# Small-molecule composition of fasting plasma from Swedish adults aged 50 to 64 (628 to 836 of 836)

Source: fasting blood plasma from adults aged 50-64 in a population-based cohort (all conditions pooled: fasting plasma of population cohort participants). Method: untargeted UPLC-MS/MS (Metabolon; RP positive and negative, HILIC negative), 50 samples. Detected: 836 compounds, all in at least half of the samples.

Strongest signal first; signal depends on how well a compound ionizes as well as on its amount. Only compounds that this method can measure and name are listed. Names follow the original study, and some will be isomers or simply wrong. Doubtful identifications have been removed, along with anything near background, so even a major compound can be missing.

628. gamma-Glu-His
629. 3-Hydroxyhippuric acid sulfate
630. 1-Methylinosine
631. Sphinganine
632. 2,3-Dihydroxy-2-methylbutanoic acid
633. 3-Hydroxydodecanedioic acid (tentative)
634. N-Acetylcitrulline
635. LPE P-18:1 (tentative)
636. N-Acetylglutamic acid
637. Cystathionine
638. 5alpha-Androstane-3beta,17alpha-diol disulfate
639. 3-(3-Hydroxyphenyl)propionic acid sulfate
640. Maltose
641. Dihydrothymine
642. Ursodeoxycholic acid
643. CAR 20:0 (tentative)
644. CAR 24:1 (tentative)
645. CAR 6:0;OH
646. Ectoine
647. 3-Ureidopropionic acid
648. Saccharin
649. CAR 9:0
650. Isobutyrylglycine
651. Glycolithocholic acid
652. FA 12:1;DC (tentative)
653. Hydantoin-5-propionic acid
654. CAR 18:1;OH
655. Glycochenodeoxycholic acid glucuronide
656. N-Acetyltryptophan
657. trans-3,4-Methyleneheptanoic acid
658. N-Acetylglucosaminylasparagine
659. alpha-Amino-epsilon-caprolactam
660. 2-Butenoylglycine
661. Lithocholic acid sulfate
662. Azelaic acid
663. Succinimide
664. Hydroquinone sulfate
665. Tetrahydrocortisone glucuronide
666. Uracil
667. S-Allylcysteine
668. cis-3,4-Methyleneheptanoylglycine
669. Oleoylcholine
670. 2-Naphthol sulfate
671. MG 18:3
672. Hypotaurine
673. Glycerol 3-phosphate
674. 2-Aminooctanoic acid
675. 3-Methyladipic acid
676. 5alpha-Pregnane-3beta,20beta-diol monosulfate
677. 4-Hydroxycoumarin
678. Deoxyuridine
679. CAR 20:2 (tentative)
680. Homocitrulline
681. N4-Acetylcytidine
682. Androstanediol monosulfate
683. N-Acetyltyrosine
684. Ribitol
685. 1-Carboxyethylphenylalanine
686. Phenylpyruvic acid
687. Arabinose
688. o-Cresol sulfate
689. Eugenol sulfate
690. 12,13-DiHOME
691. Cortolone glucuronide
692. N6-Carboxymethyllysine
693. N-Acetylphenylalanine
694. 3-Phosphoglyceric acid
695. N-Acetyltheanine
696. N-Acetylleucine
697. Lanthionine
698. 4-Methylguaiacol sulfate
699. 5alpha-Androstane-3beta,17beta-diol monosulfate
700. Succinoyltaurine
701. Imidazolepropionic acid
702. N2,N5-Diacetylornithine
703. 4-Hydroxyphenylacetic acid
704. N-Acetylasparagine
705. 5-Hydroxyhexanoic acid
706. 3-Hydroxysebacic acid
707. 4-Acetylcatechol sulfate
708. Pimeloylcarnitine or 3-Methyladipoylcarnitine
709. Sebacic acid
710. 4-Guanidinobutanoic acid
711. Arachidonoylcholine
712. 2-Hydroxyphenylacetic acid
713. Isovalerylglycine
714. 2-Methoxyhydroquinone sulfate
715. N-Formylanthranilic acid
716. N-Formylphenylalanine
717. Tartaric acid
718. CAR 22:6 (tentative)
719. 3-Indoleglyoxylic acid
720. Imidazoleacetic acid
721. N-Acetyl-2-aminoadipic acid
722. trans-2-Hexenoylglycine
723. Xylose
724. 2-Furoylglycine
725. gamma-Glu-Ala
726. 2,3-Dihydroxypyridine
727. 4-Oxoretinoic acid
728. N-Acetyl-1-methylhistidine (tentative)
729. beta-Sitosterol
730. Acisoga
731. 11beta-Hydroxyetiocholanolone glucuronide (tentative)
732. N6-Carbamoylthreonyladenosine
733. N-Stearoylserine (tentative)
734. Citramalic acid
735. Picolinoylglycine
736. 3-Methylcytidine
737. CAR 22:0 (tentative)
738. Spermidine
739. Oxindole
740. Stearoylcholine (tentative)
741. Indoleacetylcarnitine (tentative)
742. N6-Methyladenosine
743. 4-Hydroxyphenylacetylglutamine
744. Vanillactic acid
745. Alliin
746. Deoxycholic acid 12-sulfate (tentative)
747. Hexanoylglycine
748. Methylsuccinoylcarnitine
749. Tyramine O-sulfate
750. Xanthurenic acid
751. Taurochenodeoxycholic acid 3-sulfate
752. Phenylacetic acid
753. 2-Hydroxydecanedioic acid
754. gamma-Glutamyl-2-aminobutyric acid
755. Corticosterone
756. N-Acetylaspartylglutamic acid
757. Phenylacetylglutamic acid
758. Taurodeoxycholic acid 3-sulfate
759. Succinyladenosine
760. Galactosylhydroxylysine
761. N-Acetylalliin
762. Carboxyethyl-GABA
763. Hyocholic acid
764. 4-Acetylphenol sulfate
765. 9,10-DiHOME
766. gamma-Glu-Trp
767. Ferulic acid 4-sulfate
768. N-Methyltaurine
769. N-Carbamoylalanine
770. 4-Methylhexanoylglutamine
771. CAR 22:5 (tentative)
772. Glycoursodeoxycholic acid sulfate
773. 3-Acetylphenol sulfate
774. Inosine
775. 3beta-Hydroxy-5-cholenoic acid
776. 4-Hydroxyglutamic acid
777. 2'-O-Methyluridine
778. Docosahexaenoylcholine
779. 1-Carboxyethylleucine
780. 5alpha-Androstan-3alpha,17alpha-diol monosulfate
781. 3-(3-Amino-3-carboxypropyl)uridine (tentative)
782. Vanilloylglycine
783. Glycomuricholic acid (tentative)
784. Sphingadienine
785. Cholic acid glucuronide
786. Glycohyocholic acid
787. Cysteinesulfinic acid
788. 4-Hydroxyphenylacetoylcarnitine
789. 4-Vinylguaiacol sulfate
790. SPB 16:1;O2 (tentative)
791. 3-Methoxytyramine sulfate
792. Indole-3-carboxylic acid
793. Umbelliferone sulfate
794. 2,4-Dimethylphenol sulfate or 2,5-Dimethylphenol sulfate
795. N-Acetyl-3-methylhistidine (tentative)
796. Methyl indole-3-acetate
797. 5alpha-Androstane-3alpha,17beta-diol disulfate
798. Isoeugenol sulfate
799. S-Methylmethionine
800. N-Acetylkynurenine
801. Levulinoylcarnitine
802. Homovanillic acid
803. 17alpha-Hydroxypregnenolone 3-sulfate
804. Guanidinosuccinic acid
805. 1-Carboxyethylisoleucine
806. Cytosine
807. Riboflavin
808. 5-Hydroxyindole sulfate
809. Tiglylglycine
810. Indoleacetyl glutamine
811. LPC 26:0 (tentative)
812. FAD
813. Urobilin
814. 3-Hydroxy-2-methylpyridine sulfate
815. Xanthosine
816. S-Adenosylhomocysteine
817. alpha-CMBHC glucuronide
818. Dihydroferulic acid
819. Cytidine
820. Phenyl glucuronide
821. 5alpha-Pregnane-diol disulfate
822. Pantoic acid
823. Dihomo-linolenoylcholine
824. 1-Carboxyethyltyrosine
825. alpha-CEHC sulfate
826. 5-Hydroxy-2-methylpyridine sulfate
827. Acetaminophen sulfate
828. N2-Acetylornithine
829. Dihydroferulic acid sulfate
830. 2-Hydroxyacetaminophen sulfate (tentative)
831. 8-Methoxykynurenic acid
832. Carnosine
833. Nicotinamide riboside
834. Leu-Gly
835. Methyl vanillate sulfate
836. alpha-CEHC glucuronide (tentative)